Rabbit plasma metabolites 60 minutes after intravenous Nitroproston versus saline

Nitroproston carries both a natural prostaglandin E2 portion and nitric oxide-donating fragments and is intended for asthma and obstructive bronchitis. One hour after Chinchilla rabbits received 0.25 mg/kg into the marginal ear vein, or saline, their plasma was measured with a targeted panel of corticosteroids, purines and amino acids.

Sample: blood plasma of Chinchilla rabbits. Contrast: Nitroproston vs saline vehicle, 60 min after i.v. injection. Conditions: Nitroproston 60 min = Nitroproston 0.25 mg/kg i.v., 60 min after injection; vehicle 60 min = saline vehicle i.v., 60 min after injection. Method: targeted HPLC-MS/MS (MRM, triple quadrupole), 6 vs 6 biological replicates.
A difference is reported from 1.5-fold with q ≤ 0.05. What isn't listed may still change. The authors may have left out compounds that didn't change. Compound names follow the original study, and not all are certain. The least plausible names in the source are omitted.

Of 13 compounds compared, 7 were higher and 3 lower in “Nitroproston 60 min” than in “vehicle 60 min”.

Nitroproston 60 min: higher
Deoxycorticosterone: 250-fold, 3/3 agree; Corticosterone: 160-fold, 5/5 agree; Cortisol: 44-fold, 6/6 agree; 21-Deoxycortisol: 27-fold, 5/5 agree; Cortisone: 7.9-fold, 5/5 agree; Uric acid: 3.7-fold, 6/6 agree; Serine: 1.6-fold, 5/5 agree.

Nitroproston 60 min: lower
Guanosine: 17-fold, 4/4 agree; Guanine: 9.3-fold, 6/6 agree; Inosine: 5.8-fold, 6/6 agree.

Adrenal corticosteroids are higher in treated animals, and guanosine, guanine and inosine are lower. The very large fold changes for deoxycorticosterone and corticosterone probably reflect low levels in the saline animals, so their exact sizes are uncertain even though the direction is clear.